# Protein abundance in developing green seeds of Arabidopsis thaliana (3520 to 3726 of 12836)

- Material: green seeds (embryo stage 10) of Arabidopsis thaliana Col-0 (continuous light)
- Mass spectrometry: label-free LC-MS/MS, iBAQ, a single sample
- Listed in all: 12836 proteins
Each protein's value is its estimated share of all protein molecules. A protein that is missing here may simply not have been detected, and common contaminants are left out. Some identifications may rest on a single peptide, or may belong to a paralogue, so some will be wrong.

| gene name | protein | amount (ppm) |
| --- | --- | --- |
| At3g11620 | Alpha/beta-Hydrolases superfamily protein | 24 |
| At1g09150 | (thale cress) hypothetical protein | 24 |
| PDF2.3 | Defensin-like protein 1 | 24 |
| FIP37 | FKBP12-interacting protein of 37 kDa | 24 |
| At1g31830 | Probable polyamine transporter At1g31830 | 24 |
| At1g07990 | Uncharacterized protein At1g07990 | 24 |
| IBR5 | Protein-tyrosine-phosphatase IBR5 | 24 |
| At4g38930 | Ubiquitin fusion degradation UFD1 family protein | 24 |
| PME64 | Probable pectinesterase/pectinesterase inhibitor 64 | 24 |
| AT5G06260 |  | 24 |
| SPPL3 | Signal peptide peptidase-like 3 | 24 |
| LRX6 | Leucine-rich repeat extensin-like protein 6 | 24 |
| At4g29240 | Cell wall hydroxyproline-rich glycoprotein | 24 |
| ABCC2 | ABC transporter C family member 2 | 24 |
| NPSN13 | Novel plant SNARE 13 | 24 |
| At1g49730 | Probable receptor-like protein kinase At1g49730 | 24 |
| GGT1 | Glutathione hydrolase 1 | 24 |
| ACX2 | Acyl-coenzyme A oxidase 2, peroxisomal | 24 |
| TIP1-3 | Aquaporin TIP1-3 | 24 |
| At2g15860 | DUF7798 domain-containing protein | 24 |
| LYSA1 | Diaminopimelate decarboxylase 1, chloroplastic | 24 |
| RABA1F | Ras-related protein RABA1f | 24 |
| SIRB | Sirohydrochlorin ferrochelatase, chloroplastic | 24 |
| EXL3 | Protein EXORDIUM-like 3 | 24 |
| EXO70A1 | Exocyst complex component EXO70A1 | 24 |
| OMA1 | Mitochondrial metalloendopeptidase OMA1 | 24 |
| UBP1A | Oligouridylate-binding protein 1A | 24 |
| HIPL1 | HIPL1 protein | 24 |
| At1g64710 | Alcohol dehydrogenase-like 4 | 24 |
| At4g04320 | Malonyl-CoA decarboxylase family protein | 24 |
| At2g02570 | Nucleic acid binding/RNA binding protein | 24 |
| At3g08910 | J domain-containing protein | 24 |
| EIF(ISO)4G2 | Eukaryotic translation initiation factor isoform 4G-2 | 24 |
| PIP1-5 | Probable aquaporin PIP1-5 | 24 |
| ABCG7 | ABC transporter G family member 7 | 24 |
| CBSX2 | CBS domain-containing protein CBSX2, chloroplastic | 24 |
| NUA | Nuclear-pore anchor | 24 |
| NRPD4 | DNA-directed RNA polymerases IV and V subunit 4 | 24 |
| SEC23E | Protein transport protein SEC23 E | 24 |
| IMK2 | Probably inactive leucine-rich repeat receptor-like protein kinase IMK2 | 24 |
| SMC1 | Structural maintenance of chromosomes protein 1 | 24 |
| SRP14 | Signal recognition particle 14 kDa protein | 23 |
| At5g16040 | At5g16040 | 23 |
| COX6A | Cytochrome c oxidase subunit 6a, mitochondrial | 23 |
| At5g12410 | THUMP domain-containing protein | 23 |
| At2g35810 | Ureidoglycolate hydrolase | 23 |
| At5g65950 | Uncharacterized protein At5g65950 | 23 |
| At4g31490 | Coatomer subunit beta-2 | 23 |
| SBT5.4 | Subtilisin-like protease SBT5.4 | 23 |
| TRS130 | Trafficking protein particle complex II-specific subunit 130 homolog | 23 |
| ATG8D | Autophagy-related protein 8d | 23 |
| WDL3 | Protein WVD2-like 3 | 23 |
| RPL26B | Large ribosomal subunit protein uL24y | 23 |
| AL1 | PHD finger protein ALFIN-LIKE 1 | 23 |
| At1g65670 | Cytochrome P450 | 23 |
| PEP | RNA-binding KH domain-containing protein PEPPER | 23 |
| GET1 | Protein GET1 | 23 |
| AAC3 | ADP,ATP carrier protein 3, mitochondrial | 23 |
| APP2 | Aminopeptidase P2 | 23 |
| At1g28600 | GDSL esterase/lipase At1g28600 | 23 |
| CPSF100 | Cleavage and polyadenylation specificity factor subunit 2 | 23 |
| SBT1.5 | Subtilisin-like protease SBT1.5 | 23 |
| At1g69030 | BSD domain-containing protein | 23 |
| At2g30880 | Uncharacterized protein At2g30880 | 23 |
| At2g44920 | Thylakoid lumenal 15 kDa protein 1, chloroplastic | 23 |
| At4g19150 | Ankyrin repeat family protein | 23 |
| SR45 | Serine/arginine-rich splicing factor SR45 | 23 |
| GDPD6 | Glycerophosphodiester phosphodiesterase GDPD6 | 23 |
| SBT3.14 | Subtilisin-like protease SBT3.14 | 23 |
| At2g31350 | Hydroxyacylglutathione hydrolase 2, mitochondrial | 23 |
| At5g44860 | (thale cress) hypothetical protein | 23 |
| AGD7 | ADP-ribosylation factor GTPase-activating protein AGD7 | 23 |
| UGT71B7 | UDP-glycosyltransferase 71B7 | 23 |
| CYP71B28 | Cytochrome P450 71B28 | 23 |
| At1g63055 | Transmembrane protein | 23 |
| emb1303 |  | 23 |
| TIC214 | Protein TIC 214 | 23 |
| BGLU16 | Beta-glucosidase 16 | 23 |
| CLPT1 | ATP-dependent Clp protease ATP-binding subunit CLPT1, chloroplastic | 23 |
| TIF4A-3 | Eukaryotic initiation factor 4A-3 | 23 |
| At2g05790 | glucan endo-1,3-beta-D-glucosidase | 23 |
| SUC4 | Sucrose transport protein SUC4 | 23 |
| ABCI8 | Iron-sulfur cluster assembly SufBD family protein ABCI8, chloroplastic | 23 |
| At3g59980 | (thale cress) hypothetical protein | 23 |
| PBB2 | Proteasome subunit beta type-7-B | 23 |
| PME32 | Probable pectinesterase/pectinesterase inhibitor 32 | 23 |
| DRP2A | Dynamin-2A | 23 |
| WRKY1 | WRKY transcription factor 1 | 23 |
| MVD2 | Diphosphomevalonate decarboxylase MVD2, peroxisomal | 23 |
| TKPR2 | Tetraketide alpha-pyrone reductase 2 | 23 |
| CYS2 | Cysteine proteinase inhibitor 2 | 23 |
| At4g10620 | Uncharacterized protein | 23 |
| At2g20550 | AT2G20550 protein | 23 |
| At3g08680 | Probable inactive receptor kinase At3g08680 | 23 |
| PEX4 | Protein PEROXIN-4 | 23 |
| At4g12870 | Gamma interferon responsive lysosomal thiol (GILT) reductase family protein | 23 |
| MORF1 | Multiple organellar RNA editing factor 1, mitochondrial | 23 |
| At4g33500 | Probable protein phosphatase 2C 62 | 23 |
| VHA-a2 | V-type proton ATPase subunit a2 | 23 |
| At5g58110 | AT5g58110/k21l19_90 | 23 |
| At1g65985 | Uncharacterized protein At1g65985 | 23 |
| XGD1 | Xylogalacturonan beta-1,3-xylosyltransferase | 23 |
| VPS9A | Vacuolar protein sorting-associated protein 9A | 23 |
| FY | Flowering time control protein FY | 23 |
| At4g39820 | Uncharacterized protein At4g39820 | 23 |
| At3g19950 | E3 ubiquitin-protein ligase RING1-like | 23 |
| NUP62 | Nuclear pore complex protein NUP62 | 23 |
| rpoA | DNA-directed RNA polymerase subunit alpha | 23 |
| At5g24460 | Uncharacterized protein | 23 |
| UBP24 | Ubiquitin carboxyl-terminal hydrolase 24 | 23 |
| RHON1 | Rho-N domain-containing protein 1, chloroplastic | 23 |
| CYP71B10 | Cytochrome P450 71B10 | 23 |
| At5g24810 | ABC1 family protein | 23 |
| At1g45150 | Alpha-1,6-mannosyl-glycoprotein 2-beta-N-acetylglucosaminyltransferase | 23 |
| At4g23760 | CHCH domain-containing protein | 23 |
| NOB1 | RNA-binding NOB1-like protein | 23 |
| CKA4 | Casein kinase II subunit alpha-4, chloroplastic | 23 |
| SRK2G | Serine/threonine-protein kinase SRK2G | 23 |
| At2g35410 | Putative chloroplast RNA binding protein | 23 |
| AL3 | PHD finger protein ALFIN-LIKE 3 | 23 |
| At2g03820 | 60S ribosomal export protein NMD3 | 22 |
| At1g10580 | Pre-mRNA-processing factor 17 | 22 |
| AT3G09980 |  | 22 |
| At4g36440 | G-protein coupled receptor | 22 |
| RPL10 | Large ribosomal subunit protein uL10c | 22 |
| GLU1 | Ferredoxin-dependent glutamate synthase 1, chloroplastic/mitochondrial | 22 |
| UGT72D1 | UDP-glycosyltransferase 72D1 | 22 |
| MAP1B | Methionine aminopeptidase 1B, chloroplastic | 22 |
| 4CLL2 | 4-coumarate--CoA ligase-like 2 | 22 |
| At4g22300 | Probable carboxylesterase SOBER1-like | 22 |
| AT3G42850 |  | 22 |
| PPD5 | PsbP domain-containing protein 5, chloroplastic | 22 |
| CYB561A | Transmembrane ascorbate ferrireductase 1 | 22 |
| TMK4 | Receptor-like kinase TMK4 | 22 |
| RBG6 | Small ribosomal subunit protein mS86 | 22 |
| PANK2 | Pantothenate kinase 2 | 22 |
| EML3 | Protein EMSY-LIKE 3 | 22 |
| FDM1 | Factor of DNA methylation 1 | 22 |
| At3g52760 | Protein YIP | 22 |
| NFS2 | Cysteine desulfurase 1, chloroplastic | 22 |
| BSL1 | Serine/threonine-protein phosphatase BSL1 | 22 |
| PME51 | Probable pectinesterase/pectinesterase inhibitor 51 | 22 |
| At2g33840 | Tyrosine--tRNA ligase 1, cytoplasmic | 22 |
| At5g52410 | Oxidoreductase/transition metal ion-binding protein | 22 |
| At2g12475 | Defensin-like protein 112 | 22 |
| LSM7 | Sm-like protein LSM7 | 22 |
| SCPL25 | Serine carboxypeptidase-like 25 | 22 |
| BFRUCT3 | Acid beta-fructofuranosidase 3, vacuolar | 22 |
| At2g43180 | Phosphoenolpyruvate carboxylase family protein | 22 |
| At1g22180 | CRAL-TRIO domain-containing protein | 22 |
| At1g62620 | Flavin-containing monooxygenase FMO GS-OX-like 3 | 22 |
| BIG2 | Brefeldin A-inhibited guanine nucleotide-exchange protein 2 | 22 |
| TPR4 | Topless-related protein 4 | 22 |
| SECA1 | Protein translocase subunit SECA1, chloroplastic | 22 |
| RKL1 | Probable inactive receptor kinase At1g48480 | 22 |
| NUP155 | Nuclear pore complex protein NUP155 | 22 |
| PDL2 | Pterin-4-alpha-carbinolamine dehydratase 2, mitochondrial | 22 |
| SCD1 | DENN domain and WD repeat-containing protein SCD1 | 22 |
| DEGP7 | Protease Do-like 7 | 22 |
| LESV | Protein LIKE EARLY STARVATION, chloroplastic | 22 |
| CYP81D7 |  | 22 |
| KCS16 | 3-ketoacyl-CoA synthase 16 | 22 |
| At4g27020 | AT4g27020/F10M23_360 | 22 |
| At3g55140 | Pectate lyase | 22 |
| At5g18400 | Anamorsin homolog | 22 |
| AT2G40316 |  | 22 |
| At4g26620 | Sucrase-like protein | 22 |
| At4g08350 | Putative transcription elongation factor SPT5 homolog 1 | 22 |
| RANBPM | Ran-binding protein M homolog | 22 |
| At5g07330 | (thale cress) hypothetical protein | 22 |
| AT5G54870 |  | 22 |
| At2g20330 | At2g20330/F11A3.12 | 22 |
| SWO1 | Protein SWOLLEN 1 | 22 |
| AT5G43100 |  | 22 |
| At3g44150 | Expp1 protein | 22 |
| At5g62290 | Chloride conductance regulatory protein ICln | 22 |
| ABCC1 | ABC transporter C family member 1 | 22 |
| PME60 | Probable pectinesterase/pectinesterase inhibitor 60 | 22 |
| At1g75220 | Sugar transporter ERD6-like 6 | 22 |
| CUL1 | Cullin-1 | 22 |
| ABCC14 | ABC transporter C family member 14 | 22 |
| TRS120 | Trafficking protein particle complex II-specific subunit 120 homolog | 22 |
| FUC1 | Alpha-L-fucosidase 1 | 22 |
| At3g61490 | Pectin lyase-like superfamily protein | 22 |
| NRPB1 | DNA-directed RNA polymerase II subunit RPB1 | 22 |
| At2g05310 | Transmembrane protein | 22 |
| GOS12 | Golgi SNAP receptor complex member 1-2 | 22 |
| ERF1-3 | Eukaryotic peptide chain release factor subunit 1-3 | 22 |
| SYP71 | Syntaxin-71 | 22 |
| At3g52920 | Uncharacterized protein At3g52920 | 22 |
| At1g79010 | NADH dehydrogenase [ubiquinone] iron-sulfur protein 8-A, mitochondrial | 22 |
| PVA42 | Vesicle-associated protein 4-2 | 22 |
| AT5G08450 |  | 22 |
| PUX11 | Plant UBX domain-containing protein 11 | 22 |
| CYSTM9 | Protein CYSTEINE-RICH TRANSMEMBRANE MODULE 9 | 22 |
| AT4G10030 |  | 22 |
| At3g07470 | DUF538 family protein | 21 |
| At2g22795 | Uncharacterized protein | 21 |
| IGPS | Indole-3-glycerol phosphate synthase, chloroplastic | 21 |
| At1g65560 | Zinc-binding dehydrogenase family protein | 21 |
| AT4G02120 |  | 21 |
| CCR4-1 | Carbon catabolite repressor protein 4 homolog 1 | 21 |
| MUB3 | Membrane-anchored ubiquitin-fold protein 3 | 21 |
| FKBP65 | Peptidyl-prolyl cis-trans isomerase FKBP65 | 21 |
| TRPA1 | Tryptophan synthase alpha chain | 21 |
| At3g22520 | DUF7081 domain-containing protein | 21 |
| OVA7 | Serine--tRNA ligase, chloroplastic/mitochondrial | 21 |